Title: Water-soluble metabolites in rat NRK-49F kidney interstitial fibroblasts given control siRNA

NRK-49F is a fibroblast line derived from normal rat kidney interstitium and is widely used to model the fibroblast activation that drives renal fibrosis. These cells were grown in high-glucose DMEM, transfected with a non-targeting control siRNA for 48 hours, and then given vehicle for 24 hours. Metabolites were extracted in cold 80% methanol and measured with a targeted panel of about 300 water-soluble compounds using selected reaction monitoring.

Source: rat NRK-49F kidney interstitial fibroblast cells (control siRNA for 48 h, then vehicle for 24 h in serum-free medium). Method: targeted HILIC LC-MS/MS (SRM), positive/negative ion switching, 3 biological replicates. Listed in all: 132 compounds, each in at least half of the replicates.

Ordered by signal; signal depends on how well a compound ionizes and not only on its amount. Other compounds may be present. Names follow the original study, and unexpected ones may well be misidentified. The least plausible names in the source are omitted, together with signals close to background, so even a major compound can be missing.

Rank,Name,Detected in
1,Nicotinamide,3/3
2,Taurine,3/3
3,Leucine or Isoleucine,3/3
4,Glutamic acid,3/3
5,Glycerophosphocholine,3/3
6,AMP,3/3
7,Glutamine,3/3
8,Pyridoxine,3/3
9,Choline,3/3
10,1-Methylnicotinamide,3/3
11,Betaine,3/3
12,Proline,3/3
13,Phenylalanine,3/3
14,ADP,3/3
15,Thiamine,3/3
16,Malic acid,3/3
17,Glutathione,3/3
18,UDP-glucose,3/3
19,Threonine,3/3
20,Tyrosine,3/3
21,Lactic acid,3/3
22,2-Hydroxyglutaric acid,3/3
23,Methionine,3/3
24,Pyroglutamic acid,3/3
25,myo-Inositol,3/3
26,Histidine,3/3
27,Glycerol 3-phosphate,3/3
28,2-Oxoglutaric acid,3/3
29,UDP-N-acetylglucosamine,3/3
30,Adenine,3/3
31,Pantothenic acid,3/3
32,Succinic acid,3/3
33,CAR 2:0,3/3
34,Glutathione disulfide,3/3
35,Pyrophosphate,3/3
36,NAD+,3/3
37,3-Methyl-2-oxobutanoic acid,3/3
38,Fumaric acid,3/3
39,Tryptophan,3/3
40,Arginine,3/3
41,UDP,3/3
42,Inosine,3/3
43,Valine,3/3
44,Aspartic acid,3/3
45,Alanine,3/3
46,3-Phosphoglyceric acid,3/3
47,Glucose 1-phosphate,3/3
48,N-Acetylalanine,3/3
49,Citric acid,3/3
50,CMP,3/3
51,Phosphoenolpyruvic acid,3/3
52,Serine,3/3
53,Ribose phosphate,3/3
54,UMP,3/3
55,S-Adenosylhomocysteine,3/3
56,Dihydroxyacetone phosphate,3/3
57,ATP,3/3
58,Carnitine,3/3
59,Phosphocreatine,3/3
60,Phosphocholine,3/3
61,Guanidoacetic acid,3/3
62,Hypoxanthine,3/3
63,UDP-glucuronic acid,3/3
64,Dihydroorotic acid,3/3
65,Creatinine,3/3
66,Orotic acid,3/3
67,CTP,3/3
68,Glyceraldehyde 3-phosphate,3/3
69,2-Aminoadipic acid,3/3
70,Folic acid,3/3
71,Uridine,3/3
72,Carbamoylaspartic acid,3/3
73,3-Hydroxybutyric acid,3/3
74,Aconitic acid,3/3
75,Xanthine,3/3
76,Methionine sulfoxide,3/3
77,"Fructose 1,6-bisphosphate",3/3
78,Dimethylglycine,3/3
79,Asparagine,3/3
80,dTMP,3/3
81,CDP-choline,3/3
82,Lysine,3/3
83,GMP,3/3
84,NADP+,3/3
85,N6-Acetyllysine,3/3
86,Fructose 6-phosphate,3/3
87,Glucose 6-phosphate,3/3
88,Coenzyme A,3/3
89,CDP,3/3
90,PRPP,3/3
91,Dephospho-CoA,3/3
92,Uracil,3/3
93,UTP,3/3
94,FMN,3/3
95,Isocitric acid,3/3
96,CDP-ethanolamine,3/3
97,FAD,3/3
98,Citrulline,3/3
99,Riboflavin,3/3
100,GTP,3/3
101,Hydroxyproline,3/3
102,Ornithine,3/3
103,Thymidine,3/3
104,Kynurenine,3/3
105,Guanine,3/3
106,6-Phosphogluconic acid,3/3
107,Glycine,3/3
108,dTTP,3/3
109,Adenosine,3/3
110,NADH,3/3
111,Spermidine,3/3
112,ADMA,3/3
113,Pyruvic acid,3/3
114,Putrescine,3/3
115,N-Acetylspermidine,3/3
116,Cytidine,3/3
117,Thiamine pyrophosphate,3/3
118,Phosphoserine,3/3
119,Ethanolamine,3/3
120,dCTP,3/3
121,Urea,2/3
122,GDP,3/3
123,NADPH,3/3
124,Cystine,3/3
125,dATP,2/3
126,Glucosamine 6-phosphate,3/3
127,Guanosine,3/3
128,NMN,3/3
129,S-Adenosylmethionine,3/3
130,7-Methylguanosine,3/3
131,Acetyl-CoA,3/3
132,N-Acetylputrescine,2/3

Amino acids (glutamate, glutamine, leucine/isoleucine), taurine, glycerophosphocholine and choline-related osmolytes such as betaine lead the list. Several DMEM vitamins also rank high (nicotinamide, pyridoxine, thiamine, choline), which may partly reflect uptake from, or carry-over of, the culture medium. Signal in a targeted method depends on each compound's ionization and transition, so ranks across different compounds are only a rough guide to relative amounts.